# NAE 18:1

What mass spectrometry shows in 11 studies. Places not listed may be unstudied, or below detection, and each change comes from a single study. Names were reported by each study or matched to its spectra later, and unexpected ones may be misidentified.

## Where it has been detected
- feces (Mus musculus)  2 studies
- hindgut (Cyprinus carpio)  1 study
- hindgut (Cyprinus carpio with Aeromonas hydrophila)  1 study
- blood plasma (Homo sapiens)  1 study
- 786-O xenograft tumor (Homo sapiens with Mus musculus)  1 study
- feces (Homo sapiens)  1 study
- corpus callosum (Homo sapiens)  1 study
- feces (Mus musculus with Rhizopus microsporus)  1 study
- liver (Mus musculus)  1 study
- C2C12 cells (Mus musculus)  1 study
- cecal contents (Rattus norvegicus)  1 study
- cecal content (Sus scrofa)  1 study